Right-sided colon tumour versus normal colon tissue in women: polar metabolites (HILIC positive mode)

Surgically removed right-sided colon tumours (caecum, ascending colon, hepatic flexure; stage I–III) from women aged 55 or older were compared with normal colon tissue taken at the resection margin in women. Polar metabolites were measured by hydrophilic interaction chromatography and mass spectrometry in positive ion mode. Asymmetric dimethylarginine (ADMA) is released when proteins carrying methylated arginines are broken down, and it inhibits nitric oxide synthase.

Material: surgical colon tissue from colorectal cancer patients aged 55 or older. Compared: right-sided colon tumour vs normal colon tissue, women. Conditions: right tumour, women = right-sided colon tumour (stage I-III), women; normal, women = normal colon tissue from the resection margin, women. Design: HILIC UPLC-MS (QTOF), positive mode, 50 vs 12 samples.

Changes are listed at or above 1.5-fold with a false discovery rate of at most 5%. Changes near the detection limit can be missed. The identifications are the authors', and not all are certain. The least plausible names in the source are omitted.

Of 5 compounds tested, 1 was higher and none lower in “right tumour, women” than in “normal, women”.

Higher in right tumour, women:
ADMA	4.9x, 44/50 agree

ADMA is higher in the tumours, and a similar rise is seen in left-sided tumours and in tumours from men, which points to a general tumour feature rather than one specific to women or to the right colon. The normal tissue comes from fewer patients than the tumours, so the comparison is not strictly paired.